== Phospholipid changes in mouse megakaryocyte cultures treated with the acyl-CoA synthetase inhibitor Triacsin C ==

Mouse bone marrow cells were cultured for 7 days with thrombopoietin to generate megakaryocytes, with either 5 µM Triacsin C or DMSO vehicle added from 24 h. Triacsin C inhibits long-chain acyl-CoA synthetases, so fatty acids are not converted to acyl-CoAs for incorporation into glycerolipids and cholesteryl esters. Megakaryocytes were enriched on a BSA gradient, and phospholipids were measured by negative-ion shotgun lipidomics.

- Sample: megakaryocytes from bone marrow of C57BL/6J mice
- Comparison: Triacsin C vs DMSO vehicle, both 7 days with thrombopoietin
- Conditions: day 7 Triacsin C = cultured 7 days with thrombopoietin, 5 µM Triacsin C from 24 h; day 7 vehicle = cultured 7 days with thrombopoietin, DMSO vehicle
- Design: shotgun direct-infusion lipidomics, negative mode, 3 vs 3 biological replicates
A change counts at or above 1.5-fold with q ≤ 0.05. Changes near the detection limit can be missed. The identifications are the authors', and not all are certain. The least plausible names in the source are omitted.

Of 75 compounds compared, 22 were higher and 27 lower in “day 7 Triacsin C” than in “day 7 vehicle”.

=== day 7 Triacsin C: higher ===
LPE 18:2: 18x, 3/3 agree; PA 16:0_16:0: 12x, 3/3 agree; PE O-18:1_18:2: 10x, 3/3 agree; PE O-16:1_18:2: 9.7x, 3/3 agree; CL 72:8: 8.8x, 3/3 agree; PA 16:0_18:2: 5.2x, 3/3 agree; PI 16:0_18:2: 4.7x, 3/3 agree; LPA 16:0: 4.5x, 3/3 agree; PI 18:0_18:1: 4x, 3/3 agree; PI 18:0_18:2: 3.9x, 3/3 agree; PS 18:0_18:2: 3.8x, 2/2 agree; LPA 18:0: 3.4x, 3/3 agree; CL 72:7: 2.9x, 3/3 agree; PA 16:0_18:1: 2.9x, 3/3 agree; LPE 18:1: 2.9x, 3/3 agree.
PE 18:0_18:2: 2.7x, 3/3 agree; PA 18:1_18:2: 2.2x, 3/3 agree; PE O-16:1/18:1: 2.2x, 3/3 agree; LPC 18:0: 2.1x, 3/3 agree; PI 16:0_18:1: 2.1x, 3/3 agree; PE 18:1_18:2: 1.9x, 3/3 agree; PS 16:0_18:2: 1.7x, 3/3 agree.

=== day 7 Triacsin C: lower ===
PG 18:1_18:2: 6.9x, 3/3 agree; PE 18:1_18:1: 6.2x, 3/3 agree; PE O-16:1_22:6: 4.6x, 3/3 agree; PG 16:0_18:1: 3.9x, 3/3 agree; PE O-16:1_20:4: 3.8x, 3/3 agree; PE O-18:1_22:6: 3.5x, 3/3 agree; PI 16:0_20:3: 3.2x, 3/3 agree; PE O-16:1_22:5: 3.1x, 3/3 agree; PE 16:0_18:1: 2.9x, 3/3 agree; PE 16:0_20:4: 2.8x, 3/3 agree; PE 18:0_20:4: 2.6x, 3/3 agree; PC 18:1_18:1: 2.6x, 3/3 agree; PE O-16:1_22:4: 2.5x, 3/3 agree; PE 18:0_22:4: 2.3x, 3/3 agree; LPG 18:0: 2.1x, 3/3 agree; PS 18:0_22:4: 2.1x, 3/3 agree; PE 18:1_20:4: 2x, 3/3 agree; PE 16:0_22:5: 2x, 3/3 agree; PS 18:0_18:1: 1.8x, 3/3 agree; PE 18:1_22:6: 1.8x, 2/2 agree; PE O-18:1_20:4: 1.8x, 3/3 agree; PE O-18:1_22:5: 1.7x, 3/3 agree; PS 18:0_22:6: 1.7x, 3/3 agree; PE 18:0_18:1: 1.7x, 3/3 agree; LPC 16:0: 1.6x, 3/3 agree; PS 18:0_20:4: 1.6x, 3/3 agree; PA 18:1_18:1: 1.6x, 3/3 agree.

Many species carrying linoleate (18:2) rise, led by LPE 18:2 (18.4x), PE O-18:1_18:2 (10.5x) and PE O-16:1_18:2 (9.7x), along with saturated PA 16:0_16:0 (11.8x) and the lysophosphatidic acids LPA 16:0 and LPA 18:0. PG 18:1_18:2, PE 18:1_18:1 and ether-PE species with 20- or 22-carbon polyunsaturated chains, such as PE O-16:1_22:6, fall. Triacsin C also impairs megakaryocyte maturation, so part of the change may reflect a less mature cell population.